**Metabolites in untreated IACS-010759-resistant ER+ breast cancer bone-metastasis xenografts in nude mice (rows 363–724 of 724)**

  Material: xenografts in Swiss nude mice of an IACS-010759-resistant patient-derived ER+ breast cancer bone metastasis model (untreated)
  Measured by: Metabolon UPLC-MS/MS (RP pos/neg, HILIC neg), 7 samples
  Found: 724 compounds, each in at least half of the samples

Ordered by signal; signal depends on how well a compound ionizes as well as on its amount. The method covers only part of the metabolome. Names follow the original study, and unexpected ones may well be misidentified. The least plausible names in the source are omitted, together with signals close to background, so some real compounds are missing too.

363. PC P-16:0/20:4 (tentative)
364. 1-Deoxysphingosine m18:1
365. Cholesterol sulfate
366. N-Acetylglucosaminylasparagine
367. gamma-Glu-Val
368. 2-Oxoarginine (tentative)
369. N-Oleoyl taurine
370. 3-Phosphoglyceric acid
371. N-Palmitoyltaurine
372. 2,3-Dihydroxybutyric acid
373. Glycerophosphoinositol (tentative)
374. Pantetheine 4'-phosphate
375. Glycerophosphoserine (tentative)
376. CAR 15:0 (tentative)
377. N-Glycolylneuraminic acid
378. gamma-Glu-Lys
379. Galactonic acid
380. N-Acetylarginine
381. Hippuric acid
382. Hydroxytrimethyllysine (tentative)
383. Oleoyl ethanolamide
384. Cer 18:0;O2/18:0 (tentative)
385. Cer 18:2;O2/22:0 (tentative)
386. 3-Hydroxyisovaleric acid
387. 2-Methylcitric acid or Homocitric acid
388. CAR 18:1;OH
389. LPE P-18:1 (tentative)
390. Dihydrouridine
391. gamma-Glu-Ala
392. CAR 20:2 (tentative)
393. Maleic acid
394. N-Acetylglucosamine or N-Acetylgalactosamine
395. Imidazoleacetic acid
396. UDP-galactose
397. gamma-Carboxyglutamic acid
398. FA 24:6
399. LPG 16:0 (tentative)
400. CAR 3:0;DC
401. Acetylglycine
402. N1-Methyl-4-pyridone-3-carboxamide
403. Sphingadienine
404. SM 37:1;O2 (tentative)
405. 2,4-Dihydroxybutanoic acid
406. Orotidine
407. LPC 16:1 (tentative)
408. CDP-choline
409. SM 18:0;O2/14:0 (tentative)
410. UTP
411. Dephospho-CoA
412. Sedoheptulose 7-phosphate
413. Galactosylhydroxylysine
414. S-Methylcysteine
415. SM 39:1;O2 (tentative)
416. MG 20:4
417. Argininic acid (tentative)
418. Tiglylcarnitine
419. Pyruvic acid
420. Equol sulfate
421. Ribose 1-phosphate
422. p-Cresol sulfate
423. LPG 18:0
424. Cer 18:1;O2/20:0 (tentative)
425. CAR 22:0 (tentative)
426. Xanthosine 5'-monophosphate
427. Palmitoylethanolamide
428. Fructose
429. dAMP
430. CDP-ethanolamine
431. Methionine sulfone
432. gamma-Glu-Thr
433. Bilirubin
434. N-Methylproline
435. Pantetheine
436. Cer 40:2;O2 (tentative)
437. Pyrraline
438. 2-Hydroxybutyric acid or 2-Hydroxyisobutyric acid
439. Itaconic acid
440. DG 18:1_18:2
441. N-Acetylglutamine
442. Arabonic acid or Xylonic acid
443. gamma-Glu-Leu
444. N6-Carbamoylthreonyladenosine
445. 7-Methylguanine
446. CAR 20:3 (tentative)
447. MG 16:1 (tentative)
448. FA 14:2 (tentative)
449. FA 16:2
450. CAR 22:1 (tentative)
451. Maltotetraose
452. Stearoyl ethanolamide
453. Glutaric acid
454. 3-Hydroxymyristic acid
455. Dehydroascorbic acid
456. Saccharopine
457. CAR 6:0;OH
458. MG 14:0
459. Mannitol or Sorbitol
460. gamma-Glu-Ser
461. 3-(3-Amino-3-carboxypropyl)uridine (tentative)
462. Indole-3-carboxaldehyde
463. Oxindolylalanine
464. Indolelactic acid
465. Homocitrulline
466. Cer 32:1;O2 (tentative)
467. Ile-Hyp (tentative)
468. PC 16:1_18:3 (tentative)
469. CMP-N-acetylneuraminic acid
470. SM 18:1;O2/18:1 or SM 18:2;O2/18:0
471. FA 12:1
472. Hydroxyasparagine (tentative)
473. Oxalic acid
474. Nicotinamide riboside
475. gamma-Glu-His
476. Leu-Gly
477. Lanthionine
478. Pi-Methylimidazoleacetic acid
479. CAR 24:0 (tentative)
480. Phosphoenolpyruvic acid
481. LPC 24:0
482. PG 18:0_18:1
483. Cholest-4-en-3-one
484. LPC 20:4 (tentative)
485. Thymine
486. CAR 8:0;OH
487. Glucose 6-phosphate
488. DG 16:0_18:2 (tentative)
489. epsilon-(gamma-Glutamyl)lysine
490. N-Linoleoyltaurine (tentative)
491. Salicylic acid
492. Arabitol or Xylitol
493. Catechol sulfate
494. DG 16:0_22:6 (tentative)
495. Ribose
496. 2,3-Dihydroxy-2-methylbutanoic acid
497. 13-HODE or 9-HODE
498. CAR 10:0;OH
499. N-Acetylcysteine
500. Cytosine
501. HexCer 18:1;O2/24:1;OH (tentative)
502. 2-Aminoadipic acid
503. MG 22:6
504. Leu-Gln (tentative)
505. DG 18:2_18:2 (tentative)
506. Leu-Hyp (tentative)
507. N1-Methyl-2-pyridone-5-carboxamide
508. MG 20:3
509. 1-Ribosylimidazoleacetic acid (tentative)
510. Val-Gly
511. CAR 22:6 (tentative)
512. Adenosine 2'-phosphate
513. CAR 18:3 (tentative)
514. Caproic acid
515. gamma-Glu-Tyr
516. Gly-Val
517. LacCer 18:1;O2/16:0
518. PRPP
519. Mannonic acid (tentative)
520. Adenosine 3',5'-diphosphate
521. Sebacic acid
522. CAR 24:1 (tentative)
523. cis-Urocanic acid
524. Daidzein
525. 3-Amino-2-piperidone
526. CAR 10:0
527. DG 18:0_20:4 (tentative)
528. 2'-O-Methylcytidine
529. Gly-Leu
530. 6-Phosphogluconic acid
531. Val-Leu
532. N6-Acetyllysine
533. Carbamoylaspartic acid
534. DG 18:0_22:6 (tentative)
535. LPC P-16:0 (tentative)
536. Linoleoyl ethanolamide
537. Serotonin
538. gamma-Glu-Ile (tentative)
539. 3-Hydroxyoctanoic acid
540. Daidzein sulfate
541. N-Acetylmethionine sulfoxide
542. gamma-Glu-Cit (tentative)
543. Xanthosine
544. Taurocholic acid
545. 5-Methyltetrahydrofolic acid
546. DG 18:0_18:2 (tentative)
547. Glucosamine 6-phosphate
548. 3-Hydroxydecanoic acid
549. 3,4-Dihydroxybutyric acid
550. Anserine
551. Thiamine pyrophosphate
552. gamma-Tocotrienol
553. N4-Acetylcytidine
554. DG 18:1_20:4 (tentative)
555. Glucuronic acid
556. dGMP 3'
557. Methylguanidine
558. Pyridoxamine
559. N-Acetylglucosamine 6-phosphate
560. Picolinic acid
561. 5-Methyluridine
562. gamma-Glu-Phe
563. CAR 12:1
564. 5-Methylcytidine
565. gamma-Glutamyl-2-aminobutyric acid
566. FMN
567. 4-Hydroxyglutamic acid
568. 3-Methoxytyrosine
569. Genistein sulfate (tentative)
570. SM 38:2;O2 (tentative)
571. N-Acetylphenylalanine
572. 1-Methyl-5-imidazolelactic acid
573. Phe-Gly
574. Deoxyinosine
575. Formiminoglutamic acid
576. NADH
577. N-Acetylcitrulline
578. Cysteinesulfinic acid
579. S-Methylcysteine sulfoxide
580. Pyridoxamine 5'-phosphate
581. 1-Methylhistidine
582. SAICAR
583. Deoxycholic acid
584. 3-Hydroxydodecanoic acid
585. Heptanoic acid
586. cAMP
587. 3'-AMP
588. Ala-Leu
589. Retinol
590. Carnosine
591. 3-Methylglutaconic acid
592. CTP
593. 2,3-Bisphosphoglyceric acid
594. Tartronic acid
595. SPH 17:1;O2
596. Desmosterol
597. 4-Hydroxynonenal glutathione
598. 3-Hydroxyadipic acid
599. CAR 9:0
600. Biliverdin
601. Riboflavin
602. cis-3,4-Methyleneheptanoylcarnitine
603. 2-Hydroxyoctanoic acid
604. GDP-fucose
605. N-Acetylvaline
606. DG 18:2_20:4 (tentative)
607. Pyridoxal 5'-phosphate
608. N-Palmitoylglycine
609. N-Acetylleucine
610. Biotin
611. LPS 16:0 (tentative)
612. Erythritol
613. Carboxyethyl-GABA
614. 3-Methyl-2-oxobutanoic acid
615. N-Acetylasparagine
616. 2-Hydroxydecanoic acid
617. Galactose 1-phosphate
618. Dodecanedioic acid
619. 6-Oxopiperidine-2-carboxylic acid
620. Ribitol
621. Deoxyadenosine
622. Genistein
623. 2-Hydroxyadipic acid
624. Undecanedioic acid
625. Dimethyl sulfone
626. Azelaic acid
627. Taurodeoxycholic acid
628. Phe-Ala
629. DG 34:3 (tentative)
630. SM 40:3;O2 (tentative)
631. N-Acetylglucosamine 1-phosphate
632. Chiro-inositol
633. PE-Cer 18:1;O2/16:0
634. Cysteic acid
635. DG 16:0_20:4 (tentative)
636. Phenyllactic acid
637. Tauromuricholic acid
638. Corticosterone
639. DG 16:0_18:1 (tentative)
640. LacCer 18:1;O2/24:1 (tentative)
641. Quinolinic acid
642. N2,N2-Dimethylguanosine
643. Equol glucuronide
644. CAR 22:4 (tentative)
645. Oleoylcholine
646. CAR 22:5 (tentative)
647. S1P
648. p-Cresol glucuronide (tentative)
649. Hercynine (tentative)
650. beta-Muricholic acid
651. gamma-Glu-Trp
652. 6-keto-Prostaglandin F1alpha
653. Isovalerylglycine
654. Inositol 1-phosphate
655. NMN
656. LPC 26:0 (tentative)
657. SM 18:2;O2/24:2 (tentative)
658. 2-Aminooctanoic acid
659. dUMP
660. N-Acetylisoleucine
661. Dimethylmalonic acid
662. Isocitric lactone
663. Ile-Gly
664. Hexanoylglycine
665. 3-Hydroxyhexanoylcarnitine
666. 3-Hydroxyhexanoic acid
667. Oleoyl-CoA
668. Mannose
669. Thr-Phe
670. Deoxyguanosine
671. CAR 10:1
672. 2-Hydroxy-3-methylpentanoic acid
673. Octadecenedioic acid
674. Tyr-Gly
675. Dihydrobiopterin
676. 4-Pyridoxic acid
677. N1,N12-Diacetylspermine
678. N-Acetyltyrosine
679. Biopterin
680. Cystine
681. Ketoleucine
682. ADP-ribose
683. gamma-Tocopherol or beta-Tocopherol
684. Palmitoylcholine
685. Dihydrothymine
686. Butyryl-CoA or Isobutyryl-CoA
687. Guaiacol sulfate
688. Hexadecanedioic acid
689. 7alpha-Hydroxy-3-oxo-4-cholestenoic acid
690. Indole-3-propionic acid
691. Deoxyuridine
692. Gluconic acid
693. Adenylyl-(3'-5')-uridine
694. Acetyl-CoA
695. 5-Hydroxyindoleacetic acid
696. PE 16:0_16:0 (tentative)
697. 1,2,3-Benzenetriol sulfate
698. 1-Methylinosine
699. Prostaglandin E2
700. 3-Hydroxypyridine sulfate
701. N-Acetyl-1-methylhistidine (tentative)
702. LacCer 18:1;O2/18:0 (tentative)
703. Hydrocinnamic acid
704. 2-Hydroxyisocaproic acid
705. DG 18:1_18:1 (tentative)
706. O-Sulfotyrosine
707. Tetradecanedioic acid
708. 2,3-Dihydroxyisovaleric acid
709. Cinnamoylglycine
710. 4-Hydroxyphenylpyruvic acid
711. 2',3'-Cyclic UMP
712. Cytidine 2',3'-cyclic phosphate
713. Linoleoylcholine (tentative)
714. Indole-3-acetic acid
715. 2'-O-Methyluridine
716. Kynurenic acid
717. Stearoylcholine (tentative)
718. N-Acetylkynurenine
719. Thiamine monophosphate
720. Phosphocreatine
721. Gly-Ile
722. 3'-Dephospho-acetyl-CoA
723. Dopamine 3-O-sulfate
724. Cholic acid